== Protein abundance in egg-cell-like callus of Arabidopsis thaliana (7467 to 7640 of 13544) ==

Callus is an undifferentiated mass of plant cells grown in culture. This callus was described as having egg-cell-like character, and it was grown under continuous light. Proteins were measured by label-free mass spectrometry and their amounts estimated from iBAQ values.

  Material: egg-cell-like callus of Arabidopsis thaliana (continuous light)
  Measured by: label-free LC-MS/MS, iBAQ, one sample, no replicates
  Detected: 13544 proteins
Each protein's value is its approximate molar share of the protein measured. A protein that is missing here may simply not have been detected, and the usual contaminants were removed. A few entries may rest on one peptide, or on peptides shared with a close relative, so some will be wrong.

7467. CLPX2, CLP protease regulatory subunit CLPX2, mitochondrial [F4K7F6] | 5.4 ppm
7468. At1g36990, C-jun-amino-terminal kinase-interacting protein [AT1G36990] | 5.4 ppm
7469. At4g34920, Phosphatidylinositol-specific phospholipase C X domain-containing protein [AT4G34920] | 5.4 ppm
7470. At3g14870, Uncharacterized protein At3g14870 [AT3G14870] | 5.4 ppm
7471. GDPD6, Glycerophosphodiester phosphodiesterase GDPD6 [Q9SD81] | 5.4 ppm
7472. GID1B, Gibberellin receptor GID1B [Q9LYC1] | 5.4 ppm
7473. TIO, Serine/threonine-protein kinase TIO [Q2QAV0] | 5.4 ppm
7474. EB1C, Microtubule-associated protein RP/EB family member 1C [Q9FGQ6] | 5.4 ppm
7475. At4g10730, Uncharacterized protein AT4g10730 [AT4G10730] | 5.4 ppm
7476. RLT1, Homeobox-DDT domain protein RLT1 [F4HY56] | 5.4 ppm
7477. CSN5B, COP9 signalosome complex subunit 5b [Q9FVU9] | 5.4 ppm
7478. At5g61910, DCD (Development and Cell Death) domain protein [AT5G61910] | 5.4 ppm
7479. IMP1A, Mitochondrial ATP-independent inner membrane protease subunit 1a [Q6NLT8] | 5.4 ppm
7480. HSP23.6, 23.6 kDa heat shock protein, mitochondrial [Q96331] | 5.4 ppm
7481. HAKAI, E3 ubiquitin-protein ligase HAKAI homolog [Q9LFC0] | 5.4 ppm
7482. At1g25320, (thale cress) hypothetical protein [AT1G25320] | 5.4 ppm
7483. TRZ2, tRNase Z TRZ2, chloroplastic [Q8L633] | 5.4 ppm
7484. LOH1, Ceramide synthase LOH1 [Q9LDF2] | 5.4 ppm
7485. MAP65-7, 65-kDa microtubule-associated protein 7 [Q8L836] | 5.4 ppm
7486. At3g06270, Probable protein phosphatase 2C 35 [Q7XJ53] | 5.4 ppm
7487. OGG1, N-glycosylase/DNA lyase OGG1 [Q9FNY7] | 5.4 ppm
7488. ABCB11, ABC transporter B family member 11 [Q9FWX7] | 5.4 ppm
7489. At4g27720, Molybdate-anion transporter [AT4G27720] | 5.4 ppm
7490. At3g57120, Protein kinase superfamily protein [AT3G57120] | 5.4 ppm
7491. POLL, DNA polymerase lambda [Q9FNY4] | 5.4 ppm
7492. At3g57070, Uncharacterized protein At3g57070 [AT3G57070] | 5.4 ppm
7493. At3g15160, AP-5 complex subunit zeta-1 [AT3G15160] | 5.4 ppm
7494. At5g07590, WD repeat-containing protein WRAP73 [AT5G07590] | 5.4 ppm
7495. At1g21000, (thale cress) hypothetical protein [AT1G21000] | 5.4 ppm
7496. AT5G37480 | 5.4 ppm
7497. At5g57040, VOC domain-containing protein [AT5G57040] | 5.4 ppm
7498. At1g12800, Uncharacterized protein At1g12800 [AT1G12800] | 5.4 ppm
7499. AT3G42850 | 5.4 ppm
7500. B'ETA, Serine/threonine protein phosphatase 2A 59 kDa regulatory subunit B' eta isoform [Q9LU89] | 5.4 ppm
7501. AT1G36390 | 5.4 ppm
7502. B'ZETA, Serine/threonine protein phosphatase 2A 59 kDa regulatory subunit B' zeta isoform [Q9LVE2] | 5.4 ppm
7503. OFUT31, O-fucosyltransferase 31 [Q7Y030] | 5.4 ppm
7504. MES14, Putative methylesterase 14, chloroplastic [Q9FVW3] | 5.4 ppm
7505. OTU7, OVARIAN TUMOR DOMAIN-containing deubiquitinating enzyme 7 [F4K3M6] | 5.3 ppm
7506. At1g24480, Methyltransferase type 11 domain-containing protein [AT1G24480] | 5.3 ppm
7507. At5g16150, Plastidic glucose transporter 4 [Q56ZZ7] | 5.3 ppm
7508. BRXL4, Protein Brevis radix-like 4 [Q8GZ92] | 5.3 ppm
7509. At4g31530, NAD(P)-binding domain-containing protein [AT4G31530] | 5.3 ppm
7510. BGLU10, Beta-glucosidase 10 [Q93ZI4] | 5.3 ppm
7511. At2g40860/At2g40870, Protein kinase and PP2C-like domain-containing protein [Q940A2] | 5.3 ppm
7512. DA2, E3 ubiquitin-protein ligase DA2 [Q93YV5] | 5.3 ppm
7513. B3GALT14, Probable beta-1,3-galactosyltransferase 14 [Q8L7M1] | 5.3 ppm
7514. ASHH1, Histone-lysine N-methyltransferase ASHH1 [Q84WW6] | 5.3 ppm
7515. At1g16000, GAG1At protein [AT1G16000] | 5.3 ppm
7516. At3g05570, At3g05570 [AT3G05570] | 5.3 ppm
7517. At1g32920, At1g32920/F9L11_25 [AT1G32920] | 5.3 ppm
7518. At1g06650, 1-aminocyclopropane-1-carboxylate oxidase homolog 3 [Q8H1S4] | 5.3 ppm
7519. At3g29075, Glycine-rich protein [AT3G29075] | 5.3 ppm
7520. At1g23710, At1g23710 [AT1G23710] | 5.3 ppm
7521. At1g08580, (thale cress) hypothetical protein [AT1G08580] | 5.3 ppm
7522. At5g56140, KH domain-containing protein At5g56140 [Q9FKT4] | 5.3 ppm
7523. INH3, Protein phosphatase 1 regulatory subunit INH3 [Q8S8F7] | 5.3 ppm
7524. PPC3-1.2, Probable protein phosphatase 2C 20 [Q9SIU8] | 5.3 ppm
7525. At4g27380, AT4g27380/M4I22_190 [AT4G27380] | 5.3 ppm
7526. BASS2, Sodium/pyruvate cotransporter BASS2, chloroplastic [Q1EBV7] | 5.3 ppm
7527. MED7A, Mediator of RNA polymerase II transcription subunit 7a [Q9LYW3] | 5.3 ppm
7528. TCP7, Transcription factor TCP7 [Q9FMX2] | 5.3 ppm
7529. At5g53900, Transcription factor MYC/MYB N-terminal domain-containing protein [AT5G53900] | 5.3 ppm
7530. GLCAT14A, Beta-glucuronosyltransferase GlcAT14A [Q9FLD7] | 5.3 ppm
7531. At4g22000, (thale cress) hypothetical protein [AT4G22000] | 5.3 ppm
7532. At1g55830, (thale cress) hypothetical protein [AT1G55830] | 5.3 ppm
7533. AIL6, AP2-like ethylene-responsive transcription factor AIL6 [Q52QU2] | 5.3 ppm
7534. LPPE1, Lipid phosphate phosphatase epsilon 1, chloroplastic [F4J220] | 5.3 ppm
7535. AAP5, Amino acid permease 5 [Q8GUM3] | 5.3 ppm
7536. UBA1B, UBP1-associated proteins 1B [Q9SHZ5] | 5.3 ppm
7537. BAM1, Beta-amylase 1, chloroplastic [Q9LIR6] | 5.2 ppm
7538. At5g65650, Uncharacterized protein [AT5G65650] | 5.2 ppm
7539. At1g08040, Trimethylguanosine synthase (DUF707) [AT1G08040] | 5.2 ppm
7540. TIFY10A, Protein TIFY 10A [Q9LMA8] | 5.2 ppm
7541. At2g21290, Small ribosomal subunit protein bTHXm [Q9SJU8] | 5.2 ppm
7542. MED13, Mediator of RNA polymerase II transcription subunit 13 [F4I096] | 5.2 ppm
7543. SCAR2, Protein SCAR2 [Q5XPJ9] | 5.2 ppm
7544. At4g22740, Glycine-rich protein [AT4G22740] | 5.2 ppm
7545. NBS1, Nibrin homolog [Q0H8D7] | 5.2 ppm
7546. At1g19710, (thale cress) hypothetical protein [AT1G19710] | 5.2 ppm
7547. At5g13720, Uncharacterized protein At5g13720 [AT5G13720] | 5.2 ppm
7548. AFB2, Protein AUXIN SIGNALING F-BOX 2 [Q9LW29] | 5.2 ppm
7549. At1g79630, Probable protein phosphatase 2C 18 [Q8RXZ4] | 5.2 ppm
7550. At5g17010, D-xylose-proton symporter-like 2 [Q6AWX0] | 5.2 ppm
7551. UBC6, Ubiquitin-conjugating enzyme E2 6 [P42750] | 5.2 ppm
7552. ATP6-1, ATP synthase subunit a-1 [P93298] | 5.2 ppm
7553. IQD14, Protein IQ-DOMAIN 14 [Q8LPG9] | 5.2 ppm
7554. TAF1, Transcription initiation factor TFIID subunit 1 [Q8LRK9] | 5.2 ppm
7555. RPL22C, Large ribosomal subunit protein eL22y [Q9FE58] | 5.2 ppm
7556. PAO, Pheophorbide a oxygenase, chloroplastic [Q9FYC2] | 5.2 ppm
7557. At1g27000, At1g27000/T7N9_6 [AT1G27000] | 5.2 ppm
7558. ALA3, Phospholipid-transporting ATPase 3 [Q9XIE6] | 5.2 ppm
7559. At5g65560, Pentatricopeptide repeat-containing protein At5g65560 [Q9LSL9] | 5.2 ppm
7560. At5g51180, DUF676 domain-containing protein [AT5G51180] | 5.2 ppm
7561. CHL, Chloroplastic lipocalin [Q9STS7] | 5.2 ppm
7562. PUB58, Putative U-box domain-containing protein 58 [Q9SGT2] | 5.2 ppm
7563. At4g21770, RNA pseudouridine synthase 6, chloroplastic [Q9SVS0] | 5.2 ppm
7564. At3g53940, (thale cress) hypothetical protein [AT3G53940] | 5.2 ppm
7565. At5g08650, Translation factor GUF1 homolog, chloroplastic [Q9FNM5] | 5.2 ppm
7566. At1g30290, Tetratricopeptide repeat (TPR)-like superfamily protein [AT1G30290] | 5.2 ppm
7567. HRD1B, ERAD-associated E3 ubiquitin-protein ligase HRD1B [Q6NPT7] | 5.2 ppm
7568. EPS1, Protein ENHANCED PSEUDOMONAS SUSCEPTIBILITY 1 [Q9FH97] | 5.2 ppm
7569. FUT13, Alpha-(1,4)-fucosyltransferase [Q9C8W3] | 5.2 ppm
7570. At3g54085, At3g54082 [AT3G54085] | 5.2 ppm
7571. At2g47780, REF/SRPP-like protein At2g47780 [O82246] | 5.2 ppm
7572. ATG8I, Autophagy-related protein 8i [Q9LRP7] | 5.2 ppm
7573. NIFU1, NifU-like protein 1, chloroplastic [Q93W77] | 5.2 ppm
7574. At5g63690, Nucleic acid-binding, OB-fold-like protein [AT5G63690] | 5.2 ppm
7575. CAT8, Cationic amino acid transporter 8, vacuolar [Q9SHH0] | 5.2 ppm
7576. LOJ, Pentatricopeptide repeat-containing protein At2g39230, mitochondrial [O80958] | 5.2 ppm
7577. CUL3B, Cullin-3B [Q9C9L0] | 5.2 ppm
7578. PGM48, Plastoglobule-localized metallopeptidase 48, chloroplastic [Q9LSC4] | 5.2 ppm
7579. At3g13510, (thale cress) hypothetical protein [AT3G13510] | 5.2 ppm
7580. RBL14, Rhomboid-like protein 14, mitochondrial [Q8RXW0] | 5.2 ppm
7581. PICBP, Calmodulin binding protein PICBP [A0A1P8BH59] | 5.2 ppm
7582. At1g42480, TLR4 regulator/MIR-interacting MSAP protein [AT1G42480] | 5.1 ppm
7583. RABG3D, Ras-related protein RABG3d [Q9C820] | 5.1 ppm
7584. At1g74780, Uncharacterized protein At1g74780 [AT1G74780] | 5.1 ppm
7585. ZFN1, Zinc finger CCCH domain-containing protein 33 [Q8GXX7] | 5.1 ppm
7586. ABCG37, ABC transporter G family member 37 [Q9LFH0] | 5.1 ppm
7587. PUMP2, Mitochondrial uncoupling protein 2 [Q9ZWG1] | 5.1 ppm
7588. SMT3, 24-methylenesterol C-methyltransferase 3 [Q94JS4] | 5.1 ppm
7589. RBL15, Rhomboid-like protein 15 [Q8LB17] | 5.1 ppm
7590. HAT14, Homeobox-leucine zipper protein HAT14 [P46665] | 5.1 ppm
7591. CXE11, Probable carboxylesterase 11 [Q9LK21] | 5.1 ppm
7592. COB, Protein COBRA [Q94KT8] | 5.1 ppm
7593. At5g39900, Translation factor GUF1 homolog, mitochondrial [Q9FLE4] | 5.1 ppm
7594. POLIA, DNA polymerase I A, chloroplastic/mitochondrial [F4I6M1] | 5.1 ppm
7595. At3g17460, Uncharacterized protein [AT3G17460] | 5.1 ppm
7596. At5g66050, Wound-responsive family protein [AT5G66050] | 5.1 ppm
7597. At4g02405, S-adenosyl-L-methionine-dependent methyltransferases superfamily protein [AT4G02405] | 5.1 ppm
7598. At3g60410, (thale cress) hypothetical protein [AT3G60410] | 5.1 ppm
7599. At4g36180, Probable LRR receptor-like serine/threonine-protein kinase At4g36180 [C0LGS2] | 5.1 ppm
7600. At4g38640, Choline transporter-like protein [AT4G38640] | 5.1 ppm
7601. At2g25740, Protein cereblon [AT2G25740] | 5.1 ppm
7602. DIT2-2, Dicarboxylate transporter 2.2, chloroplastic [Q9FMF8] | 5.1 ppm
7603. At1g62910, Pentatricopeptide repeat-containing protein At1g62910 [Q9LQ16] | 5.1 ppm
7604. At1g10095, Protein prenylyltransferase superfamily protein [AT1G10095] | 5.1 ppm
7605. PMIR1, Protein PLASTID MOVEMENT IMPAIRED 1-RELATED 1 [F4K5K6] | 5.1 ppm
7606. At2g41520, Uncharacterized protein At2g41520 [AT2G41520] | 5.1 ppm
7607. At1g75230, DNA glycosylase superfamily protein [AT1G75230] | 5.1 ppm
7608. At2g26530, AR781 [AT2G26530] | 5.1 ppm
7609. NHL2, NDR1/HIN1-like protein 2 [Q9SRN1] | 5.1 ppm
7610. At2g22795, Uncharacterized protein [AT2G22795] | 5.1 ppm
7611. NADK2, NAD kinase 2, chloroplastic [Q9C5W3] | 5.1 ppm
7612. CESA6, Cellulose synthase A catalytic subunit 6 [UDP-forming] [Q94JQ6] | 5.1 ppm
7613. VIII-1, Myosin-1 [Q9LHE9] | 5.1 ppm
7614. KIN6, Kinesin-like protein KIN-6 [F4HR11] | 5.1 ppm
7615. At3g21080, ABC transporter-like protein [AT3G21080] | 5.1 ppm
7616. RTNLB8, Reticulon-like protein B8 [Q9SS37] | 5.1 ppm
7617. At5g25820, Exostosin family protein [AT5G25820] | 5.1 ppm
7618. SMP1, Pre-mRNA-splicing factor SLU7-A [Q9SHY8] | 5.1 ppm
7619. At4g26160, Thioredoxin-like 2-1, chloroplastic [Q8LEK4] | 5.1 ppm
7620. PME32, Probable pectinesterase/pectinesterase inhibitor 32 [Q9LXK7] | 5 ppm
7621. At1g32860, Glucan endo-1,3-beta-glucosidase 11 [Q8L868] | 5 ppm
7622. At3g11960, Cleavage and polyadenylation specificity factor (CPSF) A subunit protein [AT3G11960] | 5 ppm
7623. At1g03100, Pentatricopeptide repeat-containing protein At1g03100, mitochondrial [Q9SA60] | 5 ppm
7624. At1g78780, Pathogenesis-related family protein [AT1G78780] | 5 ppm
7625. PSY1, Phytoene synthase 1, chloroplastic [P37271] | 5 ppm
7626. PAT10, Protein S-acyltransferase 10 [Q7XA86] | 5 ppm
7627. APUM4, Pumilio homolog 4 [Q9SS47] | 5 ppm
7628. FRS11, Protein FAR1-RELATED SEQUENCE 11 [Q9SY66] | 5 ppm
7629. UGT71B2, UDP-glycosyltransferase 71B2 [Q9LSY8] | 5 ppm
7630. At5g26850, AT5G26850 protein [AT5G26850] | 5 ppm
7631. anac103 [AT5G64060] | 5 ppm
7632. At3g21390, Mitochondrial thiamine diphosphate carrier 1 [Q8RXZ9] | 5 ppm
7633. At5g17570, TatD related DNase [AT5G17570] | 5 ppm
7634. BIO3-BIO1, Bifunctional dethiobiotin synthetase/7,8-diamino-pelargonic acid aminotransferase, mitochondrial [B0F481] | 5 ppm
7635. At3g05625, At3g05625 [AT3G05625] | 5 ppm
7636. At5g64180, Tropomyosin [AT5G64180] | 5 ppm
7637. GBF2, G-box-binding factor 2 [P42775] | 5 ppm
7638. At3g05050, (thale cress) hypothetical protein [AT3G05050] | 5 ppm
7639. At3g49890, Uncharacterized protein [AT3G49890] | 5 ppm
7640. GALS2, Galactan beta-1,4-galactosyltransferase GALS2 [Q9LTZ9] | 5 ppm